Methyl jasmonate

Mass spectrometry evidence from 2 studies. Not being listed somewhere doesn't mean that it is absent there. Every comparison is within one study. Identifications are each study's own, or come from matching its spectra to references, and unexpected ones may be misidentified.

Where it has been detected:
- leaf (Triticum aestivum with Zymoseptoria tritici) | 1 study
- leaf (Zea mays) | 1 study

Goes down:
- Zymoseptoria tritici inoculated vs mock-inoculated, 3 days after inoculation — third leaves of Triticum aestivum cv. Alixan plants — 2.2-fold (n=9)